## TG 18:3_34:1

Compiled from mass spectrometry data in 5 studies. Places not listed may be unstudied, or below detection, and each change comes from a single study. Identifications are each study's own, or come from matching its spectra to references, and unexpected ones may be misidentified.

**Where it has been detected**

blood serum (Homo sapiens)	1 study
blood plasma (Homo sapiens)	1 study
breast cancer cell lines (Homo sapiens)	1 study
EO771 cells (Mus musculus)	1 study

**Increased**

EDTA blood plasma of adults | 6 months after COVID-19 hospitalization vs healthy controls | 1.6x (n=28)

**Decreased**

upper jaw bone around the first molar extraction site of 10-week-old mice | lymphatic endothelial cell ablation (Lyve1-DTA) vs Lyve1-tdTomato control, both after tooth extraction | 1.6x (n=6)